**Hemolymph metabolites of Plagiodera versicolora larvae mono-colonized with Rosenbergiella nectarea versus germ-free larvae, negative mode**

Willow leaf beetle larvae were raised germ-free or colonized with a single bacterium, Rosenbergiella nectarea, a gammaproteobacterium also found in floral nectar. Hemolymph from third-instar larvae was collected by cutting a leg, pooled from many larvae per sample, and profiled by untargeted reverse-phase LC-MS in negative ionization mode. The comparison asks how one gut bacterium alters the small molecules circulating in its host.

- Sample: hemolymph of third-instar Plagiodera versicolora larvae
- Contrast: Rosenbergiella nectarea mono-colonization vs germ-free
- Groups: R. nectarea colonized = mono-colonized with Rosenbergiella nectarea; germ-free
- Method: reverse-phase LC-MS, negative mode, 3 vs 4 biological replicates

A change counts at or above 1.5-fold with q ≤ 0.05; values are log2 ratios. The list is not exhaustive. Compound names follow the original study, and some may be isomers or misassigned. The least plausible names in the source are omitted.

Of 52 compounds compared, 3 were higher and 1 lower in “R. nectarea colonized” than in “germ-free”.

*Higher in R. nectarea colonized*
- Aspartic acid — +2.4, 3/3 agree
- Gly-Leu — +2.3, 3/3 agree
- Gly-Phe — +1.8, 3/3 agree

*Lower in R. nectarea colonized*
- Uric acid — -2.3, 2/2 agree

The dipeptides Gly-Leu and Gly-Phe and free aspartic acid are higher in colonized larvae, while uric acid is lower. Identifications come from an untargeted database search and are tentative.